**Targeted polar metabolite panel in blood plasma of adult male wild-type C57BL/6 mice**

Blood plasma was taken from the vena cava of adult male wild-type mice on a C57BL/6 background. These mice served as controls in a study of whether deleting or inhibiting cyclooxygenase-2 (COX-2) raises methylarginines. Methylarginines such as asymmetric dimethylarginine (ADMA) inhibit nitric oxide synthase and so could limit nitric-oxide-mediated protection of blood vessels. Metabolites were measured with a targeted multiple-reaction-monitoring panel and normalized to an internal standard.

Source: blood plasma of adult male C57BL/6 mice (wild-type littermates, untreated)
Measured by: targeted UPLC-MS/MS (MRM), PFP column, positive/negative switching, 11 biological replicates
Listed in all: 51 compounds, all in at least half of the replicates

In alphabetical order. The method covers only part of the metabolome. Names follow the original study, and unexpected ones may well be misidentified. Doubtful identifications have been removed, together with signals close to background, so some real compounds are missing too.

2-Aminoadipic acid
Adenine
Adenosine
ADMA
Alanine
AMP
Anserine
Arginine
Betaine
Choline
Citric acid
Citrulline
CMP
Creatinine
Cystathionine
Cytidine
FAD
Fumaric acid
Glutamic acid
Glutamine
Glutathione disulfide
GMP
Guanosine
Histidine
Hydroxyproline
Isocitric acid
Isoleucine
Leucine
Lysine
Malic acid
Methionine
Methionine sulfoxide
Methylhistidine
N-Monomethylarginine
Ornithine
Oxaloacetic acid
Phenylalanine
Phosphocreatine
Proline
S-Adenosylhomocysteine
Sarcosine
SDMA
Serine
Succinic acid
Taurine
Threonine
Tryptophan
Tyrosine
UMP
Uridine
Valine

The panel centres on the L-arginine/nitric oxide pathway: arginine, citrulline, ornithine, ADMA, SDMA and N-monomethylarginine. It also covers many other amino acids, one-carbon metabolites such as betaine, sarcosine and S-adenosylhomocysteine, TCA cycle acids and nucleotides. Because it is a predefined targeted panel, compounds outside it were not measured.